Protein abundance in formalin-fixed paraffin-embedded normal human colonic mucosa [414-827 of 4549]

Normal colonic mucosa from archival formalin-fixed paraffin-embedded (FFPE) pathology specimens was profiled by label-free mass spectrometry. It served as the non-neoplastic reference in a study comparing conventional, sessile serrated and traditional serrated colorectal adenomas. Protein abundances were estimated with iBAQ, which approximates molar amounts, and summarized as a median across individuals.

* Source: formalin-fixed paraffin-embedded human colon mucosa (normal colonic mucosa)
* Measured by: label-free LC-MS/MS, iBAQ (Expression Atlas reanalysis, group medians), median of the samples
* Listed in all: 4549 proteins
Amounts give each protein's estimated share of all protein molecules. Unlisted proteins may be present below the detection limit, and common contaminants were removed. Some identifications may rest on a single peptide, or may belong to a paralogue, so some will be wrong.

414. Cytoskeleton-associated protein 4 (CKAP4)	0.035%
415. ELAV-like protein 1 (ELAVL1)	0.034%
416. Glycogen phosphorylase, brain form (PYGB)	0.034%
417. NADH dehydrogenase [ubiquinone] 1 alpha subcomplex subunit 5 (NDUFA5)	0.034%
418. RNA-binding protein FUS (FUS)	0.034%
419. Lactoylglutathione lyase (GLO1)	0.034%
420. Ezrin (EZR)	0.034%
421. 4-trimethylaminobutyraldehyde dehydrogenase (ALDH9A1)	0.034%
422. N-acetylneuraminate-9-phosphate synthase (NANS)	0.034%
423. Fibrinogen beta chain (FGB)	0.034%
424. Adenylate kinase 2, mitochondrial (AK2)	0.034%
425. Alcohol dehydrogenase class-3 (ADH5)	0.034%
426. UV excision repair protein RAD23 homolog B (RAD23B)	0.034%
427. Glutathione S-transferase omega-1 (GSTO1)	0.033%
428. ATP synthase F(0) complex subunit f, mitochondrial (ATP5MF)	0.033%
429. Tumor protein D54 (TPD52L2)	0.033%
430. Argininosuccinate synthase (ASS1)	0.033%
431. RNA-binding motif protein, X chromosome (RBMX)	0.033%
432. Malectin (MLEC)	0.032%
433. Calpain-1 catalytic subunit (CAPN1)	0.032%
434. Chromobox protein homolog 3 (CBX3)	0.032%
435. Acyl-coenzyme A thioesterase 13 (ACOT13)	0.032%
436. Histone H1.10 (H1-10)	0.032%
437. Translocon-associated protein subunit alpha (SSR1)	0.032%
438. Poly(rC)-binding protein 2 (PCBP2)	0.032%
439. Signal peptidase complex subunit 3 (SPCS3)	0.032%
440. Dolichyl-diphosphooligosaccharide--protein glycosyltransferase subunit 2 (RPN2)	0.031%
441. Phosphoglucomutase-1 (PGM1)	0.031%
442. Leucine-rich PPR motif-containing protein, mitochondrial (LRPPRC)	0.031%
443. T-complex protein 1 subunit eta (CCT7)	0.031%
444. SAP domain-containing ribonucleoprotein (SARNP)	0.031%
445. Interleukin enhancer-binding factor 2 (ILF2)	0.031%
446. Translocator protein (TSPO)	0.031%
447. Spectrin alpha chain, non-erythrocytic 1 (SPTAN1)	0.031%
448. Aflatoxin B1 aldehyde reductase member 2 (AKR7A2)	0.03%
449. Transmembrane emp24 domain-containing protein 10 (TMED10)	0.03%
450. Cytochrome b-c1 complex subunit 8 (UQCRQ)	0.03%
451. Hemoglobin subunit gamma-1 (HBG1)	0.03%
452. ATP synthase peripheral stalk subunit F6, mitochondrial (ATP5PF)	0.03%
453. Dermatopontin (DPT)	0.03%
454. Caveolin-1 (CAV1)	0.03%
455. Immunoglobulin lambda-like polypeptide 5 (IGLL5)	0.03%
456. Endoplasmic reticulum resident protein 44 (ERP44)	0.03%
457. Intelectin-1 (ITLN1)	0.03%
458. Protein MAL2 (MAL2)	0.029%
459. Protein S100-A14 (S100A14)	0.029%
460. Dihydropyrimidinase-related protein 2 (DPYSL2)	0.029%
461. Clathrin light chain B (CLTB)	0.029%
462. Purine nucleoside phosphorylase (PNP)	0.029%
463. Leucine-rich repeat-containing protein 59 (LRRC59)	0.029%
464. Cell surface A33 antigen (GPA33)	0.029%
465. Pyruvate dehydrogenase E1 component subunit alpha, somatic form, mitochondrial (PDHA1)	0.029%
466. GTP:AMP phosphotransferase AK3, mitochondrial (AK3)	0.029%
467. Heterogeneous nuclear ribonucleoprotein H3 (HNRNPH3)	0.029%
468. Spectrin beta chain, non-erythrocytic 1 (SPTBN1)	0.029%
469. Neuroblast differentiation-associated protein AHNAK (AHNAK)	0.029%
470. Synaptogyrin-2 (SYNGR2)	0.029%
471. Coronin-1B (CORO1B)	0.028%
472. Transmembrane emp24 domain-containing protein 9 (TMED9)	0.028%
473. Peptidyl-prolyl cis-trans isomerase FKBP2 (FKBP2)	0.028%
474. Prosaposin (PSAP)	0.028%
475. T-complex protein 1 subunit epsilon (CCT5)	0.028%
476. ATP synthase F(0) complex subunit k, mitochondrial (ATP5MK)	0.028%
477. Dihydrolipoyl dehydrogenase, mitochondrial (DLD)	0.028%
478. Caldesmon (CALD1)	0.028%
479. UTP--glucose-1-phosphate uridylyltransferase (UGP2)	0.028%
480. Small ribosomal subunit protein eS27 (RPS27)	0.027%
481. Heat shock protein beta-6 (HSPB6)	0.027%
482. Coatomer subunit delta (ARCN1)	0.027%
483. Actin-related protein 2/3 complex subunit 5 (ARPC5)	0.027%
484. Pterin-4-alpha-carbinolamine dehydratase (PCBD1)	0.027%
485. SERPINE1 mRNA-binding protein 1 (SERBP1)	0.027%
486. Programmed cell death 6-interacting protein (PDCD6IP)	0.027%
487. Vesicular integral-membrane protein VIP36 (LMAN2)	0.027%
488. NADH dehydrogenase [ubiquinone] 1 alpha subcomplex subunit 13 (NDUFA13)	0.027%
489. Proteasome subunit beta type-4 (PSMB4)	0.026%
490. Cell division control protein 42 homolog (CDC42)	0.026%
491. Glutathione S-transferase kappa 1 (GSTK1)	0.026%
492. Y-box-binding protein 1 (YBX1)	0.026%
493. Thioredoxin domain-containing protein 17 (TXNDC17)	0.026%
494. Vesicle-associated membrane protein 3 (VAMP3)	0.026%
495. Hemopexin (HPX)	0.026%
496. Amine oxidase [copper-containing] 3 (AOC3)	0.026%
497. Plectin (PLEC)	0.026%
498. Translationally-controlled tumor protein (TPT1)	0.026%
499. Peroxisomal multifunctional enzyme type 2 (HSD17B4)	0.026%
500. Aldo-keto reductase family 1 member B10 (AKR1B10)	0.026%
501. Putative protein-lysine deacylase ABHD14B (ABHD14B)	0.025%
502. Ras-related protein Rab-14 (RAB14)	0.025%
503. Isocitrate dehydrogenase [NAD] subunit alpha, mitochondrial (IDH3A)	0.025%
504. Transformer-2 protein homolog beta (TRA2B)	0.025%
505. Aldo-keto reductase family 1 member C3 (AKR1C3)	0.025%
506. Mitochondrial 2-oxoglutarate/malate carrier protein (SLC25A11)	0.025%
507. Proteasome subunit beta type-6 (PSMB6)	0.025%
508. Aspartate aminotransferase, cytoplasmic (GOT1)	0.025%
509. Adenylate kinase isoenzyme 1 (AK1)	0.025%
510. Hepatoma-derived growth factor (HDGF)	0.025%
511. 6-phosphogluconolactonase (PGLS)	0.025%
512. Staphylococcal nuclease domain-containing protein 1 (SND1)	0.025%
513. NADH dehydrogenase [ubiquinone] flavoprotein 2, mitochondrial (NDUFV2)	0.025%
514. Guanine nucleotide-binding protein G(I)/G(S)/G(O) subunit gamma-5 (GNG5)	0.025%
515. Cytosol aminopeptidase (LAP3)	0.025%
516. Plastin-1 (PLS1)	0.024%
517. Polyadenylate-binding protein 1 (PABPC1)	0.024%
518. Heterogeneous nuclear ribonucleoprotein Q (SYNCRIP)	0.024%
519. Protein S100-A13 (S100A13)	0.024%
520. Ribosome-binding protein 1 (RRBP1)	0.024%
521. Catenin beta-1 (CTNNB1)	0.024%
522. B-cell receptor-associated protein 31 (BCAP31)	0.023%
523. Sarcoplasmic/endoplasmic reticulum calcium ATPase 2 (ATP2A2)	0.023%
524. Cytochrome b-c1 complex subunit 9 (UQCR10)	0.023%
525. Band 3 anion transport protein (SLC4A1)	0.023%
526. Eukaryotic translation initiation factor 2 subunit 1 (EIF2S1)	0.023%
527. Actin-related protein 2/3 complex subunit 3 (ARPC3)	0.023%
528. Septin-2 (SEPTIN2)	0.023%
529. Ras-related protein Rab-10 (RAB10)	0.023%
530. Glutaredoxin-1 (GLRX)	0.023%
531. S-formylglutathione hydrolase (ESD)	0.023%
532. Dynein light chain roadblock-type 1 (DYNLRB1)	0.023%
533. Glyoxalase domain-containing protein 4 (GLOD4)	0.023%
534. DNA repair nuclease/redox regulator APEX1 (APEX1)	0.023%
535. Alpha-actinin-1 (ACTN1)	0.022%
536. MICOS complex subunit MIC19 (CHCHD3)	0.022%
537. Cadherin-1 (CDH1)	0.022%
538. ADP-ribosylation factor 6 (ARF6)	0.022%
539. ATP-dependent RNA helicase DDX3X (DDX3X)	0.022%
540. Glutathione reductase, mitochondrial (GSR)	0.022%
541. Thioredoxin-related transmembrane protein 1 (TMX1)	0.022%
542. 14-3-3 protein gamma (YWHAG)	0.022%
543. Bifunctional purine biosynthesis protein ATIC (ATIC)	0.022%
544. Far upstream element-binding protein 1 (FUBP1)	0.022%
545. Succinate dehydrogenase [ubiquinone] iron-sulfur subunit, mitochondrial (SDHB)	0.022%
546. Large ribosomal subunit protein eL21 (RPL21)	0.022%
547. Rho GDP-dissociation inhibitor 2 (ARHGDIB)	0.022%
548. Proteasome subunit alpha type-1 (PSMA1)	0.022%
549. Aldo-keto reductase family 1 member B1 (AKR1B1)	0.022%
550. Serpin B6 (SERPINB6)	0.022%
551. C-1-tetrahydrofolate synthase, cytoplasmic (MTHFD1)	0.022%
552. Small COPII coat GTPase SAR1A (SAR1A)	0.022%
553. Synaptic vesicle membrane protein VAT-1 homolog (VAT1)	0.022%
554. Importin subunit beta-1 (KPNB1)	0.022%
555. ATP-dependent RNA helicase A (DHX9)	0.022%
556. Peptidyl-prolyl cis-trans isomerase FKBP3 (FKBP3)	0.022%
557. Eukaryotic translation initiation factor 6 (EIF6)	0.022%
558. Talin-1 (TLN1)	0.022%
559. Heterogeneous nuclear ribonucleoprotein A0 (HNRNPA0)	0.022%
560. Annexin A3 (ANXA3)	0.021%
561. Mitochondrial import inner membrane translocase subunit Tim13 (TIMM13)	0.021%
562. Complement component 1 Q subcomponent-binding protein, mitochondrial (C1QBP)	0.021%
563. 14-3-3 protein theta (YWHAQ)	0.021%
564. Large ribosomal subunit protein bL12m (MRPL12)	0.021%
565. Eukaryotic translation initiation factor 3 subunit L (EIF3L)	0.021%
566. Transcription intermediary factor 1-beta (TRIM28)	0.021%
567. Translin (TSN)	0.021%
568. Succinate dehydrogenase [ubiquinone] flavoprotein subunit, mitochondrial (SDHA)	0.021%
569. Unconventional myosin-Id (MYO1D)	0.021%
570. Caveolae-associated protein 1 (CAVIN1)	0.021%
571. Interleukin enhancer-binding factor 3 (ILF3)	0.021%
572. Cocaine esterase (CES2)	0.021%
573. RNA-splicing ligase RtcB homolog (RTCB)	0.021%
574. Glutathione peroxidase 2 (GPX2)	0.021%
575. Sorting nexin-3 (SNX3)	0.021%
576. Protein FAM162A (FAM162A)	0.021%
577. Serpin H1 (SERPINH1)	0.021%
578. Protein FAM3D (FAM3D)	0.021%
579. dCTP pyrophosphatase 1 (DCTPP1)	0.02%
580. Ras-related protein Ral-B (RALB)	0.02%
581. Pyruvate dehydrogenase E1 component subunit beta, mitochondrial (PDHB)	0.02%
582. Myosin light chain 1/3, skeletal muscle isoform (MYL1)	0.02%
583. Galectin-9 (LGALS9)	0.02%
584. Eukaryotic translation initiation factor 4H (EIF4H)	0.02%
585. EH domain-containing protein 2 (EHD2)	0.02%
586. 14-3-3 protein eta (YWHAH)	0.02%
587. Dolichyl-diphosphooligosaccharide--protein glycosyltransferase subunit STT3A (STT3A)	0.02%
588. Dynactin subunit 2 (DCTN2)	0.02%
589. Nuclear ubiquitous casein and cyclin-dependent kinase substrate 1 (NUCKS1)	0.02%
590. Vacuolar protein sorting-associated protein 35 (VPS35)	0.02%
591. NADH dehydrogenase [ubiquinone] 1 alpha subcomplex subunit 2 (NDUFA2)	0.02%
592. Protein transport protein Sec61 subunit gamma (SEC61G)	0.02%
593. Parathymosin (PTMS)	0.02%
594. Argininosuccinate lyase (ASL)	0.02%
595. Eukaryotic translation initiation factor 3 subunit F (EIF3F)	0.02%
596. Prostaglandin E synthase 3 (PTGES3)	0.02%
597. Coatomer subunit zeta-1 (COPZ1)	0.02%
598. Transforming growth factor-beta-induced protein ig-h3 (TGFBI)	0.02%
599. Thiol S-methyltransferase TMT1A (TMT1A)	0.02%
600. Apoptosis-inducing factor 1, mitochondrial (AIFM1)	0.02%
601. 3-hydroxyisobutyryl-CoA hydrolase, mitochondrial (HIBCH)	0.019%
602. Hexokinase-1 (HK1)	0.019%
603. Very-long-chain enoyl-CoA reductase (TECR)	0.019%
604. Programmed cell death protein 4 (PDCD4)	0.019%
605. Apolipoprotein C-I (APOC1)	0.019%
606. Antithrombin-III (SERPINC1)	0.019%
607. Asparagine--tRNA ligase, cytoplasmic (NARS1)	0.019%
608. X-ray repair cross-complementing protein 5 (XRCC5)	0.019%
609. Cystatin-C (CST3)	0.019%
610. Eukaryotic translation initiation factor 1 (EIF1)	0.019%
611. Far upstream element-binding protein 2 (KHSRP)	0.019%
612. Bifunctional 3'-phosphoadenosine 5'-phosphosulfate synthase 2 (PAPSS2)	0.019%
613. Microsomal glutathione S-transferase 1 (MGST1)	0.019%
614. Heterogeneous nuclear ribonucleoprotein F (HNRNPF)	0.019%
615. Cathepsin S (CTSS)	0.019%
616. Adipocyte plasma membrane-associated protein (APMAP)	0.019%
617. Glutathione peroxidase 1 (GPX1)	0.019%
618. Prolargin (PRELP)	0.018%
619. Sorbitol dehydrogenase (SORD)	0.018%
620. Very-long-chain 3-oxoacyl-CoA reductase (HSD17B12)	0.018%
621. Elongin-B (ELOB)	0.018%
622. Tricarboxylate transport protein, mitochondrial (SLC25A1)	0.018%
623. EMILIN-1 (EMILIN1)	0.018%
624. Stathmin (STMN1)	0.018%
625. Alpha-2-macroglobulin (A2M)	0.018%
626. Cytochrome c oxidase subunit NDUFA4 (NDUFA4)	0.018%
627. Coatomer subunit alpha (COPA)	0.018%
628. F-actin-capping protein subunit alpha-2 (CAPZA2)	0.018%
629. Acidic leucine-rich nuclear phosphoprotein 32 family member B (ANP32B)	0.018%
630. ATP-dependent 6-phosphofructokinase, liver type (PFKL)	0.018%
631. Serine/threonine-protein phosphatase 2A 65 kDa regulatory subunit A alpha isoform (PPP2R1A)	0.018%
632. Vesicle-associated membrane protein-associated protein A (VAPA)	0.018%
633. Ras-related protein R-Ras (RRAS)	0.018%
634. Neural cell adhesion molecule 1 (NCAM1)	0.018%
635. F-actin-capping protein subunit alpha-1 (CAPZA1)	0.018%
636. UDP-glucose 4-epimerase (GALE)	0.018%
637. sn-1-specific diacylglycerol lipase ABHD11 (ABHD11)	0.017%
638. Peroxiredoxin-4 (PRDX4)	0.017%
639. L-xylulose reductase (DCXR)	0.017%
640. Stress-induced-phosphoprotein 1 (STIP1)	0.017%
641. Mannose-P-dolichol utilization defect 1 protein (MPDU1)	0.017%
642. U2 small nuclear ribonucleoprotein A' (SNRPA1)	0.017%
643. Coagulation factor XIII A chain (F13A1)	0.017%
644. Coatomer subunit beta' (COPB2)	0.017%
645. cAMP-dependent protein kinase type II-alpha regulatory subunit (PRKAR2A)	0.017%
646. S-adenosylmethionine synthase isoform type-2 (MAT2A)	0.017%
647. Junction plakoglobin (JUP)	0.017%
648. MICOS complex subunit MIC60 (IMMT)	0.017%
649. Dynamin-2 (DNM2)	0.017%
650. Quinone oxidoreductase (CRYZ)	0.017%
651. Peptidyl-prolyl cis-trans isomerase FKBP11 (FKBP11)	0.017%
652. Myristoylated alanine-rich C-kinase substrate (MARCKS)	0.017%
653. Tropomyosin beta chain (TPM2)	0.017%
654. Ferritin heavy chain (FTH1)	0.017%
655. Signal peptidase complex catalytic subunit SEC11A (SEC11A)	0.017%
656. Actin-related protein 2/3 complex subunit 1B (ARPC1B)	0.017%
657. Complement C3 (C3)	0.017%
658. Hsp90 co-chaperone Cdc37 (CDC37)	0.017%
659. Catenin delta-1 (CTNND1)	0.017%
660. Small ribosomal subunit protein uS19 (RPS15)	0.017%
661. SUMO-conjugating enzyme UBC9 (UBE2I)	0.016%
662. Serine hydroxymethyltransferase, mitochondrial (SHMT2)	0.016%
663. Extracellular superoxide dismutase [Cu-Zn] (SOD3)	0.016%
664. Stomatin (STOM)	0.016%
665. Bifunctional phosphoribosylaminoimidazole carboxylase/phosphoribosylaminoimidazole succinocarboxamide synthetase (PAICS)	0.016%
666. Aspartate--tRNA ligase, cytoplasmic (DARS1)	0.016%
667. Rho GTPase-activating protein 1 (ARHGAP1)	0.016%
668. Aminopeptidase B (RNPEP)	0.016%
669. Deoxynucleoside triphosphate triphosphohydrolase SAMHD1 (SAMHD1)	0.016%
670. Unconventional myosin-Ic (MYO1C)	0.016%
671. Lipoma-preferred partner (LPP)	0.016%
672. Endoplasmic reticulum-Golgi intermediate compartment protein 1 (ERGIC1)	0.016%
673. Mesencephalic astrocyte-derived neurotrophic factor (MANF)	0.016%
674. ATP-dependent RNA helicase DDX1 (DDX1)	0.016%
675. ATP-dependent RNA helicase DHX15 (DHX15)	0.016%
676. Phenylalanine--tRNA ligase beta subunit (FARSB)	0.016%
677. Transmembrane emp24 domain-containing protein 2 (TMED2)	0.016%
678. RuvB-like 2 (RUVBL2)	0.016%
679. Eukaryotic initiation factor 4A-III (EIF4A3)	0.016%
680. Sulfotransferase 1B1 (SULT1B1)	0.016%
681. Protein-L-isoaspartate(D-aspartate) O-methyltransferase (PCMT1)	0.016%
682. SRA stem-loop-interacting RNA-binding protein, mitochondrial (SLIRP)	0.016%
683. Fatty acid synthase (FASN)	0.016%
684. Cytochrome c oxidase subunit 6B1 (COX6B1)	0.016%
685. Polyadenylate-binding protein 2 (PABPN1)	0.016%
686. Signal peptidase complex catalytic subunit SEC11C (SEC11C)	0.016%
687. Reticulocalbin-1 (RCN1)	0.016%
688. Ras suppressor protein 1 (RSU1)	0.016%
689. 3-mercaptopyruvate sulfurtransferase (MPST)	0.015%
690. Septin-7 (SEPTIN7)	0.015%
691. Coatomer subunit gamma-1 (COPG1)	0.015%
692. Vacuolar protein sorting-associated protein 29 (VPS29)	0.015%
693. Aldo-keto reductase family 7 member A3 (AKR7A3)	0.015%
694. Transcription factor BTF3 (BTF3)	0.015%
695. CD63 antigen (CD63)	0.015%
696. Coatomer subunit beta (COPB1)	0.015%
697. 28 kDa heat- and acid-stable phosphoprotein (PDAP1)	0.015%
698. NADH dehydrogenase [ubiquinone] 1 beta subcomplex subunit 3 (NDUFB3)	0.015%
699. NAD-dependent malic enzyme, mitochondrial (ME2)	0.015%
700. NADH dehydrogenase [ubiquinone] flavoprotein 1, mitochondrial (NDUFV1)	0.015%
701. U1 small nuclear ribonucleoprotein A (SNRPA)	0.015%
702. 26S proteasome non-ATPase regulatory subunit 11 (PSMD11)	0.015%
703. Glutamine amidotransferase-like class 1 domain-containing protein 3, mitochondrial (GATD3)	0.015%
704. 2-oxoglutarate dehydrogenase complex component E1 (OGDH)	0.015%
705. Proteasome subunit alpha type-2 (PSMA2)	0.015%
706. U6 snRNA-associated Sm-like protein LSm6 (LSM6)	0.015%
707. Copine-3 (CPNE3)	0.015%
708. Calponin-2 (CNN2)	0.015%
709. Ubiquitin-conjugating enzyme E2 L3 (UBE2L3)	0.015%
710. U1 small nuclear ribonucleoprotein 70 kDa (SNRNP70)	0.015%
711. Succinate--CoA ligase [ADP/GDP-forming] subunit alpha, mitochondrial (SUCLG1)	0.015%
712. Mitogen-activated protein kinase 3 (MAPK3)	0.015%
713. Heterogeneous nuclear ribonucleoprotein D-like (HNRNPDL)	0.015%
714. Guanine nucleotide-binding protein subunit alpha-11 (GNA11)	0.015%
715. Cullin-associated NEDD8-dissociated protein 1 (CAND1)	0.015%
716. Receptor expression-enhancing protein 5 (REEP5)	0.015%
717. Myeloperoxidase (MPO)	0.015%
718. NADH dehydrogenase [ubiquinone] 1 beta subcomplex subunit 1 (NDUFB1)	0.015%
719. Protein NDRG1 (NDRG1)	0.015%
720. All-trans-retinol dehydrogenase [NAD(+)] ADH1B (ADH1B)	0.015%
721. Estradiol 17-beta-dehydrogenase 11 (HSD17B11)	0.015%
722. Non-selective voltage-gated ion channel VDAC3 (VDAC3)	0.015%
723. Glia maturation factor beta (GMFB)	0.015%
724. Cytochrome c oxidase assembly factor 3 homolog, mitochondrial (COA3)	0.015%
725. Myotrophin (MTPN)	0.015%
726. Serine/threonine-protein phosphatase PP1-alpha catalytic subunit (PPP1CA)	0.014%
727. Non-secretory ribonuclease (RNASE2)	0.014%
728. Puromycin-sensitive aminopeptidase (NPEPPS)	0.014%
729. Microtubule-associated protein RP/EB family member 1 (MAPRE1)	0.014%
730. Nicotinamide phosphoribosyltransferase (NAMPT)	0.014%
731. Heterogeneous nuclear ribonucleoprotein A/B (HNRNPAB)	0.014%
732. Golgi-associated plant pathogenesis-related protein 1 (GLIPR2)	0.014%
733. Glyoxylate reductase/hydroxypyruvate reductase (GRHPR)	0.014%
734. Septin-11 (SEPTIN11)	0.014%
735. Sepiapterin reductase (SPR)	0.014%
736. Mitotic checkpoint protein BUB3 (BUB3)	0.014%
737. Eukaryotic translation initiation factor 3 subunit E (EIF3E)	0.014%
738. Aldehyde dehydrogenase family 3 member A2 (ALDH3A2)	0.014%
739. Stomatin-like protein 2, mitochondrial (STOML2)	0.014%
740. Heat shock protein 75 kDa, mitochondrial (TRAP1)	0.014%
741. Drebrin-like protein (DBNL)	0.014%
742. Vigilin (HDLBP)	0.014%
743. Erlin-2 (ERLIN2)	0.014%
744. Glutathione S-transferase 3, mitochondrial (MGST3)	0.014%
745. AP-2 complex subunit beta (AP2B1)	0.014%
746. Protein S100-A16 (S100A16)	0.014%
747. 26S proteasome regulatory subunit 10B (PSMC6)	0.014%
748. Medium-chain specific acyl-CoA dehydrogenase, mitochondrial (ACADM)	0.014%
749. Inosine-5'-monophosphate dehydrogenase 2 (IMPDH2)	0.014%
750. EH domain-containing protein 4 (EHD4)	0.014%
751. Histidine--tRNA ligase, cytoplasmic (HARS1)	0.014%
752. Epithelial cell adhesion molecule (EPCAM)	0.014%
753. Transthyretin (TTR)	0.014%
754. Protein lin-7 homolog C (LIN7C)	0.014%
755. Na(+)/H(+) exchange regulatory cofactor NHE-RF1 (NHERF1)	0.014%
756. Ras-related protein Rab-25 (RAB25)	0.014%
757. Calpain-2 catalytic subunit (CAPN2)	0.014%
758. Nucleobindin-1 (NUCB1)	0.013%
759. Ubiquitin thioesterase OTUB1 (OTUB1)	0.013%
760. Tropomodulin-3 (TMOD3)	0.013%
761. Myeloid-derived growth factor (MYDGF)	0.013%
762. Synaptophysin-like protein 1 (SYPL1)	0.013%
763. Propionyl-CoA carboxylase beta chain, mitochondrial (PCCB)	0.013%
764. 26S proteasome regulatory subunit 8 (PSMC5)	0.013%
765. Protein ERGIC-53 (LMAN1)	0.013%
766. Mitogen-activated protein kinase 1 (MAPK1)	0.013%
767. Glutathione synthetase (GSS)	0.013%
768. Hypoxanthine-guanine phosphoribosyltransferase (HPRT1)	0.013%
769. Ubiquitin-conjugating enzyme E2 D3 (UBE2D3)	0.013%
770. Protein Niban 2 (NIBAN2)	0.013%
771. Fructose-1,6-bisphosphatase 1 (FBP1)	0.013%
772. Mitochondrial fission 1 protein (FIS1)	0.013%
773. Eukaryotic translation initiation factor 3 subunit G (EIF3G)	0.013%
774. Glutamine--tRNA ligase (QARS1)	0.013%
775. Vesicle-associated membrane protein 8 (VAMP8)	0.013%
776. Gamma-adducin (ADD3)	0.013%
777. Four and a half LIM domains protein 1 (FHL1)	0.013%
778. Rho-related GTP-binding protein RhoG (RHOG)	0.013%
779. Costars family protein ABRACL (ABRACL)	0.013%
780. V-type proton ATPase subunit B, brain isoform (ATP6V1B2)	0.013%
781. Alpha-adducin (ADD1)	0.013%
782. ADP-ribosylation factor 5 (ARF5)	0.013%
783. Biglycan (BGN)	0.013%
784. Fatty acid-binding protein, adipocyte (FABP4)	0.013%
785. Vacuolar protein sorting-associated protein 26A (VPS26A)	0.013%
786. Cytoplasmic dynein 1 heavy chain 1 (DYNC1H1)	0.013%
787. Serum amyloid P-component (APCS)	0.013%
788. Sterol carrier protein 2 (SCP2)	0.013%
789. Cytochrome b5 type B (CYB5B)	0.013%
790. Proteasome subunit beta type-7 (PSMB7)	0.013%
791. 26S proteasome regulatory subunit 7 (PSMC2)	0.013%
792. Lysine--tRNA ligase (KARS1)	0.013%
793. Programmed cell death protein 6 (PDCD6)	0.013%
794. Collagen alpha-1(XIV) chain (COL14A1)	0.012%
795. V-type proton ATPase catalytic subunit A (ATP6V1A)	0.012%
796. Integrin beta-1 (ITGB1)	0.012%
797. ADP-ribosylation factor-like protein 1 (ARL1)	0.012%
798. Adipogenesis regulatory factor (ADIRF)	0.012%
799. Serine/arginine-rich splicing factor 9 (SRSF9)	0.012%
800. Ribosome maturation protein SBDS (SBDS)	0.012%
801. Reticulon-4 (RTN4)	0.012%
802. Inorganic pyrophosphatase 2, mitochondrial (PPA2)	0.012%
803. Aspartyl aminopeptidase (DNPEP)	0.012%
804. ALYREF	0.012%
805. Eukaryotic translation initiation factor 3 subunit I (EIF3I)	0.012%
806. 11-beta-hydroxysteroid dehydrogenase type 2 (HSD11B2)	0.012%
807. Signal recognition particle receptor subunit beta (SRPRB)	0.012%
808. Large ribosomal subunit protein mL49 (MRPL49)	0.012%
809. Splicing factor U2AF 65 kDa subunit (U2AF2)	0.012%
810. Electrogenic aspartate/glutamate antiporter SLC25A13, mitochondrial (SLC25A13)	0.012%
811. Vitronectin (VTN)	0.012%
812. ATP-citrate synthase (ACLY)	0.012%
813. MARCKS-related protein (MARCKSL1)	0.012%
814. Delta-1-pyrroline-5-carboxylate synthase (ALDH18A1)	0.012%
815. Eukaryotic translation initiation factor 3 subunit A (EIF3A)	0.012%
816. NADH dehydrogenase [ubiquinone] iron-sulfur protein 2, mitochondrial (NDUFS2)	0.012%
817. TMPO	0.012%
818. Methionine adenosyltransferase 2 subunit beta (MAT2B)	0.012%
819. Heterogeneous nuclear ribonucleoprotein U-like protein 2 (HNRNPUL2)	0.012%
820. Methylmalonate-semialdehyde/malonate-semialdehyde dehydrogenase [acylating], mitochondrial (ALDH6A1)	0.012%
821. Calcineurin B homologous protein 1 (CHP1)	0.012%
822. LIM domain and actin-binding protein 1 (LIMA1)	0.012%
823. N-acetyl-D-glucosamine kinase (NAGK)	0.012%
824. TAR DNA-binding protein 43 (TARDBP)	0.012%
825. 26S proteasome non-ATPase regulatory subunit 5 (PSMD5)	0.012%
826. Dihydrolipoyllysine-residue acetyltransferase component of pyruvate dehydrogenase complex, mitochondrial (DLAT)	0.012%
827. Fibrillin-1 (FBN1)	0.012%